## Metabolites identified in mouse plasma by reversed-phase LC-MS in positive ion mode

This list comes from plasma of female CD-1 nude mice, some healthy and some carrying MDA-MB-468 triple-negative breast cancer xenografts under metronomic cyclophosphamide treatment. The mice ate either a standard control diet or an 8:1 ketogenic diet supplemented with medium-chain triglycerides. Compounds detected across all groups by reversed-phase chromatography with positive electrospray ionisation are listed.

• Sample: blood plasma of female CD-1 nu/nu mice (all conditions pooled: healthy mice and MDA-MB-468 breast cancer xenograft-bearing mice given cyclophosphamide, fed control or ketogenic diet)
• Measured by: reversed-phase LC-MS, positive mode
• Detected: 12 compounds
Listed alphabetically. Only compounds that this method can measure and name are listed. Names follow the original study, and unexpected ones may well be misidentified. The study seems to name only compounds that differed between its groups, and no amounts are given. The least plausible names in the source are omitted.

• CAR 14:0
• CAR 18:0
• CAR 5:0
• Citrulline
• Methionine
• N-Acetylglutamine
• N-Acetyltaurine
• Pantothenic acid
• Proline
• Quinolinic acid
• Serine
• Tyrosine

Three acylcarnitines of different chain length were detected: C5, C14 and C18. C5 carnitine is consistent with 2-methylbutyrylcarnitine, a product of isoleucine breakdown. Other detected compounds include quinolinic acid, an intermediate of the tryptophan–kynurenine route to NAD+, and N-acetyltaurine, an acetylated form of taurine.